**Lipid and metabolite changes in human A549 lung cells after influenza A virus H1N1 (WSN) infection, positive-ion LC-MS**

A549 human lung adenocarcinoma cells infected with influenza A virus H1N1 strain WSN were compared with mock-infected cells. Extracts were analysed by untargeted reverse-phase LC-MS in positive ion mode. Sphingolipids such as sphingomyelin and ceramide help organise the membrane domains where influenza virions assemble. Acylcarnitines carry fatty acids into mitochondria for oxidation.

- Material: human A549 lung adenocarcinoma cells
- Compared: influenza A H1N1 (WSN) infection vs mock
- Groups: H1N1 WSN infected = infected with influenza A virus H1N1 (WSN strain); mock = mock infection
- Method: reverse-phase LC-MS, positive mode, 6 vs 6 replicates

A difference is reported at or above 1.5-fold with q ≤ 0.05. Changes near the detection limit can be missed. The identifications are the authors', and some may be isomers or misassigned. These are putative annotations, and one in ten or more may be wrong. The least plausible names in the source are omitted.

Of 108 compounds tested, 12 were higher and 28 lower in “H1N1 WSN infected” than in “mock”.

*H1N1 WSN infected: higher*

| metabolite | fold change | replicates agreeing |
| --- | --- | --- |
| CAR 14:0 | 5.1x | 6/6 |
| CAR 18:1 | 4.6x | 6/6 |
| CAR 16:0 | 4.2x | 6/6 |
| CAR 18:2 | 2.8x | 6/6 |
| SM 18:1;O2/24:0 | 2x | 6/6 |
| Choline | 1.9x | 6/6 |
| CAR 12:0 | 1.9x | 6/6 |
| SM 18:1;O2/24:1 | 1.9x | 6/6 |
| SM 18:1;O2/18:0 | 1.7x | 6/6 |
| 1-Methylnicotinamide | 1.7x | 6/6 |
| PS 18:0_18:1 | 1.5x | 6/6 |
| PS 16:0_20:4 | 1.5x | 6/6 |

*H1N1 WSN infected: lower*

| molecule | fold change | replicates agreeing |
| --- | --- | --- |
| Adenosine | 6.1x | 6/6 |
| Val-Met | 3.7x | 6/6 |
| Pro-Arg | 3.3x | 6/6 |
| LPC 18:1 | 2.8x | 6/6 |
| Phe-Ala | 2.5x | 6/6 |
| Tyr-Trp | 2.5x | 6/6 |
| CAR 3:0 | 2.5x | 6/6 |
| Phe-Gly | 2.4x | 6/6 |
| LPC 14:0 | 2.3x | 6/6 |
| LPE 16:0 | 2.1x | 6/6 |
| Tyr-Ile | 2.1x | 6/6 |
| Sphingosine | 2.1x | 6/6 |
| Val-Val | 2.1x | 6/6 |
| LPC 18:2 | 2x | 6/6 |
| LPC 16:0 | 2x | 6/6 |
| Arg-Asp | 1.9x | 6/6 |
| Arg-Ala | 1.9x | 6/6 |
| Asn-Lys | 1.9x | 6/6 |
| LPE 18:1 | 1.8x | 6/6 |
| LPC O-16:0 | 1.7x | 6/6 |
| Pro-Glu | 1.7x | 6/6 |
| LPC P-18:0 | 1.7x | 6/6 |
| Phosphocreatine | 1.7x | 6/6 |
| Malonyl-CoA | 1.6x | 6/6 |
| Val-His | 1.6x | 5/6 |
| LPC P-16:0 | 1.6x | 6/6 |
| CAR 5:0 | 1.5x | 6/6 |
| Pro-Ala | 1.5x | 6/6 |

Long-chain acylcarnitines (14:0, 16:0, 18:1, 18:2) and several sphingomyelins rise with infection. Sphingosine, many lysophospholipids and short dipeptides fall. Because infection also stresses and kills cells, some of these shifts may reflect general cell injury rather than specific viral effects.